MGDG 16:1_18:3

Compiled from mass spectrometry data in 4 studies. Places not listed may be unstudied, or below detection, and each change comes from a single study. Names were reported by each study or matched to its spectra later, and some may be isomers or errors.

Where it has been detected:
* shoot (Arabidopsis thaliana) — 2 studies
* leaf (Camellia sinensis) — 1 study
* leaf (Zea mays) — 1 study